Serum metabolites of Hu sheep lambs around weaning, negative-ion LC-MS

Serum was collected from Hu sheep lambs aged 30 to 50 days, before and after weaning, under abrupt, single intermittent or two-stage intermittent weaning from the ewe. Samples from all conditions are considered together, and metabolites were identified by untargeted reverse-phase LC-MS in negative-ion mode.

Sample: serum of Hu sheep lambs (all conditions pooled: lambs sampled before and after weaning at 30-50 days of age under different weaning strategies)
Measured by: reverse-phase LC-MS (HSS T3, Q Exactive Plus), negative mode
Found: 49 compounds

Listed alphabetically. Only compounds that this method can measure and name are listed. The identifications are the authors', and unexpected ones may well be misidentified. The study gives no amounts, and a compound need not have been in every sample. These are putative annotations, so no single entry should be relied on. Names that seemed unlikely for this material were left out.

4-Hydroxyhippuric acid
Acetylglycine
Arginine
Chenodeoxycholic acid
Cinnamoylglycine
cis-Aconitic acid
Citric acid
Citrulline
Cortisol
Creatine
Enterolactone
Glu-Leu
Glutamic acid
Glutamine
Glycocholic acid
Glycodeoxycholic acid
Guanosine
Hippuric acid
Histidine
Hypoxanthine
Indole-3-acetic acid
Indolelactic acid
Kynurenine
Leucine
LPC 14:0
LPC 16:1
LPC 17:0
LPC 18:1
LPC 18:2
LPE 18:0
LPE 18:1
N-Acetylisoleucine
N-Acetylneuraminic acid
Ornithine
Pantothenic acid
Phenylacetylglycine
Phenylalanine
Phosphate
Pro-Hyp
Pseudouridine
Taurine
Taurodeoxycholic acid
Threonine
Thymidine
Tryptophan
Tyrosine
Uracil
Uric acid
Xanthine

The identified compounds include amino acids, purine breakdown products, citric acid cycle intermediates, glycine- and taurine-conjugated bile acids and lysophospholipids. Glycine conjugates of microbial aromatic acids, such as hippuric acid, phenylacetylglycine and 4-hydroxyhippuric acid, are also present, as is the plant lignan metabolite enterolactone.